## Metabolites identified in cultured mouse bone marrow mesenchymal stromal cells, irradiated and unirradiated

Bone marrow mesenchymal stromal cells (BMSCs) were cultured from mice, and some were irradiated to model the radiation injury behind osteoradionecrosis of the jaw, a complication of head and neck radiotherapy. After the medium was removed and the cells were rinsed, polar metabolites and lipids were extracted and identified by hydrophilic-interaction liquid chromatography and mass spectrometry. Identities rest on accurate mass and MS/MS matches to authentic standards. This page lists the compounds reported across irradiated and unirradiated cells together.

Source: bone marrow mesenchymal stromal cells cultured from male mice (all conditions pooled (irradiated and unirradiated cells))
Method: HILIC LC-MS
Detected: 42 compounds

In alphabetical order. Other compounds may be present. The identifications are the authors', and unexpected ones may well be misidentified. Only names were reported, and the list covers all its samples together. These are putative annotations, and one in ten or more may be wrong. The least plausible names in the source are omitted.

1-Methylhistidine
5'-Methylthioadenosine
Adenosine
AMP
beta-Alanine
Betaine
CAR 14:0
CAR 16:0
CAR 2:0
Carnitine
Choline
CMP
Creatine
Deoxycytidine
Glycerophosphocholine
Histidine
Hypoxanthine
Isobutyrylcarnitine
Isoleucine
LPC 14:0
LPC 16:0
LPC 18:1
LPC O-16:0
LPC P-16:0
Methionine
PC 14:0_16:0
PC 16:0_16:0
PC 16:0_18:2
PC 18:0_22:6
PC O-16:0/20:4
PC P-18:0/20:4
Phenylalanine
Phosphocreatine
Proline
PS 18:0_20:4
Pyridoxine
SM 34:1;O2
Threonine
Tryptophan
Tyrosine
UDP
Valine

The identified compounds are mostly amino acids, nucleotides and nucleosides, the creatine and phosphocreatine energy buffer, carnitine with several acylcarnitines, and membrane phospholipids such as phosphatidylcholines, lysophosphatidylcholines, ether-linked species and a sphingomyelin. Choline, glycerophosphocholine and betaine belong to the same choline metabolism. No amounts were reported, so the list gives no information on relative abundance.